## Seed metabolite levels in two faba bean cultivars at 30 and 45 days after anthesis (positive-ion LC-MS)

Developing seeds of the grain faba bean QiDou No.2 and the vegetable faba bean TongCanXian No.7 were sampled at 30 and 45 days after flowering. Metabolites were profiled by untargeted reverse-phase LC-MS in positive-ion mode. The two dates span the transition from seed filling toward maturation.

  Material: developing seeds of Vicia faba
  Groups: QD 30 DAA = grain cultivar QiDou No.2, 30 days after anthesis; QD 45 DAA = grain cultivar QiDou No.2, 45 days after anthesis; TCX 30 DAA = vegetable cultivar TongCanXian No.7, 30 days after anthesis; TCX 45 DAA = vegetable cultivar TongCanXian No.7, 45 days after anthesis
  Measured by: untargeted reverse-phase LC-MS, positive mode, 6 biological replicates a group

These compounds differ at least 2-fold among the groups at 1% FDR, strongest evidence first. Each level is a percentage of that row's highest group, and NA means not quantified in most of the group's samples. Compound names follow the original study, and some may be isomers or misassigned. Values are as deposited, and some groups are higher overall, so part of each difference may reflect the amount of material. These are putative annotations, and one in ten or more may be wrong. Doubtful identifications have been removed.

{"metabolite": "Procyanidin B2", "QD 30 DAA": 100, "QD 45 DAA": "<1", "TCX 30 DAA": 47, "TCX 45 DAA": "<1"}
{"metabolite": "CDP-choline", "QD 30 DAA": "<1", "QD 45 DAA": 49, "TCX 30 DAA": "<1", "TCX 45 DAA": 100}
{"metabolite": "Gallocatechin", "QD 30 DAA": 100, "QD 45 DAA": "<1", "TCX 30 DAA": 67, "TCX 45 DAA": "<1"}
{"metabolite": "Cytidine", "QD 30 DAA": 73, "QD 45 DAA": "<1", "TCX 30 DAA": 100, "TCX 45 DAA": 3}
{"metabolite": "Argininosuccinic acid", "QD 30 DAA": 1, "QD 45 DAA": 62, "TCX 30 DAA": "<1", "TCX 45 DAA": 100}
{"metabolite": "Arginine", "QD 30 DAA": 9, "QD 45 DAA": 86, "TCX 30 DAA": 6, "TCX 45 DAA": 100}
{"metabolite": "CMP", "QD 30 DAA": 100, "QD 45 DAA": 6, "TCX 30 DAA": 98, "TCX 45 DAA": 3}
{"metabolite": "Glycerophosphocholine", "QD 30 DAA": 11, "QD 45 DAA": 100, "TCX 30 DAA": 2, "TCX 45 DAA": 30}
{"metabolite": "Ornithine", "QD 30 DAA": 9, "QD 45 DAA": 100, "TCX 30 DAA": 5, "TCX 45 DAA": 52}
{"metabolite": "gamma-Glu-Leu", "QD 30 DAA": 5, "QD 45 DAA": 100, "TCX 30 DAA": 2, "TCX 45 DAA": 68}
{"metabolite": "Phosphocholine", "QD 30 DAA": 16, "QD 45 DAA": 99, "TCX 30 DAA": 10, "TCX 45 DAA": 100}
{"metabolite": "Betaine", "QD 30 DAA": 12, "QD 45 DAA": 100, "TCX 30 DAA": 14, "TCX 45 DAA": 43}
{"metabolite": "Glu-Ala", "QD 30 DAA": 29, "QD 45 DAA": 67, "TCX 30 DAA": 13, "TCX 45 DAA": 100}
{"metabolite": "Glutamine", "QD 30 DAA": 100, "QD 45 DAA": 25, "TCX 30 DAA": 71, "TCX 45 DAA": 32}
{"metabolite": "1-Pyrroline-5-carboxylic acid", "QD 30 DAA": 34, "QD 45 DAA": 61, "TCX 30 DAA": 41, "TCX 45 DAA": 100}
{"metabolite": "5'-Methylthioadenosine", "QD 30 DAA": 46, "QD 45 DAA": 39, "TCX 30 DAA": 28, "TCX 45 DAA": 100}
{"metabolite": "S-Adenosylmethionine", "QD 30 DAA": 30, "QD 45 DAA": 30, "TCX 30 DAA": 22, "TCX 45 DAA": 100}
{"metabolite": "DG 18:3_18:3", "QD 30 DAA": 100, "QD 45 DAA": 36, "TCX 30 DAA": 62, "TCX 45 DAA": 42}
{"metabolite": "ADP", "QD 30 DAA": 63, "QD 45 DAA": 43, "TCX 30 DAA": 15, "TCX 45 DAA": 100}
{"metabolite": "Xanthine", "QD 30 DAA": 17, "QD 45 DAA": 100, "TCX 30 DAA": 23, "TCX 45 DAA": 48}
{"metabolite": "Citric acid", "QD 30 DAA": 83, "QD 45 DAA": 100, "TCX 30 DAA": 66, "TCX 45 DAA": 34}
{"metabolite": "Lysine", "QD 30 DAA": 100, "QD 45 DAA": 49, "TCX 30 DAA": 41, "TCX 45 DAA": 78}

Procyanidin B2 and gallocatechin are highest at 30 days and nearly absent at 45 days in both cultivars, which fits flavan-3-ols being made early in the seed. Arginine, argininosuccinic acid and CDP-choline instead peak at 45 days, most strongly in TongCanXian No.7.